## 2-Keto-gulonic acid

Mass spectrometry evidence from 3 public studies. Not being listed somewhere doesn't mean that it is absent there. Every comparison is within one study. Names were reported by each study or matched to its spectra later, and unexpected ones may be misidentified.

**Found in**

* blood serum (Mus musculus): 2 studies
* fetal serum (Mus musculus): 1 study
* liver (Mus musculus): 1 study